# Mannitol 1-phosphate

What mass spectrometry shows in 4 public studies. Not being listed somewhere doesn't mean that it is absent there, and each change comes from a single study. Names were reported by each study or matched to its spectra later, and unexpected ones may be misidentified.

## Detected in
- cultured cells (Staphylococcus aureus) | 2 studies
- mycelium (Aspergillus fumigatus) | 1 study
- cultured cells (Salmonella enterica) | 1 study

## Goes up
- Salmonella enterica serovar Typhimurium 14028s wild-type cells | 4 g/L mannitol vs 4 g/L glucose as carbon source | 3.4-fold (n=4)